Title: Metabolites identified in Micro-Tom tomato fruit by negative-mode LC-MS

Fruits of the dwarf tomato cultivar Micro-Tom were collected seven days after inoculation, either with tomato mottle mosaic virus (ToMMV) or mock-inoculated, and profiled by untargeted liquid chromatography–mass spectrometry in negative ion mode. ToMMV is a tobamovirus that threatens tomato and other solanaceous crops. This list names compounds identified across infected and mock fruits together, so it describes the fruit metabolome in general and not the effect of infection.

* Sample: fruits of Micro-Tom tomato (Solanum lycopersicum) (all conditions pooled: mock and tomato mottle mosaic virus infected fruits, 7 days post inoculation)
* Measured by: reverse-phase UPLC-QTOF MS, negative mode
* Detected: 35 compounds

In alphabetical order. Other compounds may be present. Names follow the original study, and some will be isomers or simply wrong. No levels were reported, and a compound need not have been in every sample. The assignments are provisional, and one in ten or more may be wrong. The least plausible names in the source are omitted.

* 1-Aminocyclopropanecarboxylic acid
* 1-O-p-Coumaroyl-beta-D-glucose
* 12-OPDA
* 2-Oxoglutaric acid
* 4-Hydroxybenzoic acid
* 4-Hydroxycinnamic acid
* Abscisic acid
* Aconitic acid
* Alanine
* Arginine
* Ascorbic acid
* Aspartic acid
* Chlorogenic acid
* Citramalic acid
* Gluconic acid
* Glyceric acid
* GMP
* Hypoxanthine
* Isoquercitrin
* Kaempferol
* Kaempferol 3-O-rutinoside
* LPC 16:0
* LPE 16:0
* LPE 18:1
* LPE 18:2
* LPI 16:0
* Lycoperoside A
* Lycoperoside H
* Methionine sulfoxide
* Nicotinic acid
* Salicylic acid
* Serine
* Succinic acid
* Tomatine
* UMP

The names span several fruit pathways: TCA-cycle and other organic acids such as 2-oxoglutaric, aconitic, succinic and citramalic acid; phenylpropanoids and flavonoids such as chlorogenic acid, p-coumaroyl glucose, kaempferol and its 3-O-rutinoside, and isoquercitrin; and steroidal glycoalkaloids including tomatine and lycoperosides. Defence and stress hormones are also identified, including salicylic acid, abscisic acid, 12-OPDA and the ethylene precursor 1-aminocyclopropanecarboxylic acid. Because the list pools infected and mock fruit, it cannot show which compounds depend on infection.